MLCL 54:2

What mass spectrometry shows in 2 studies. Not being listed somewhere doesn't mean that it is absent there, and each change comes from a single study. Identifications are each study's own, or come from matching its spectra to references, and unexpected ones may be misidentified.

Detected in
heart left ventricle (Homo sapiens)  1 study
heart (Mus musculus)  1 study

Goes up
Taz knockout vs wild type, both on control chow [heart of mice]: 250× (n=6)